**TG 22:6_36:2**

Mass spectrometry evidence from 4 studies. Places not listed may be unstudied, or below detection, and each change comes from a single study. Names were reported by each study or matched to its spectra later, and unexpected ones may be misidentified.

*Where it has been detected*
- blood plasma (Homo sapiens) — 1 study
- N/TERT-1 cells (Homo sapiens) — 1 study
- 786-O xenograft tumor (Homo sapiens with Mus musculus) — 1 study
- breast cancer cell lines (Homo sapiens) — 1 study